Small metabolites detected in venom of the aquatic coral snake Micrurus surinamensis

Micrurus surinamensis is a South American coral snake that feeds largely on fish. Its venom was freed of proteins by ultrafiltration, and the small molecules and short peptides that passed through were profiled by HILIC LC-MS in positive and negative modes.

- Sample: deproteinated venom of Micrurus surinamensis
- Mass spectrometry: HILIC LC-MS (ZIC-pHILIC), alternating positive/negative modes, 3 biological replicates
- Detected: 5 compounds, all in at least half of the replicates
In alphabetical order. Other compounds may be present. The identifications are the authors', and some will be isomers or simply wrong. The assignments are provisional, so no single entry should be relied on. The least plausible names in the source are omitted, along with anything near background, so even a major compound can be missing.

- 2-Oxoarginine
- Choline
- Creatine
- Proline
- Pyroglutamylhistidine

Detected compounds include the guanidino compound 2-oxoarginine, the amines choline and creatine, free proline and the pyroglutamyl dipeptide pGlu-His. Several of these look more like products of the gland's own metabolism than like toxins.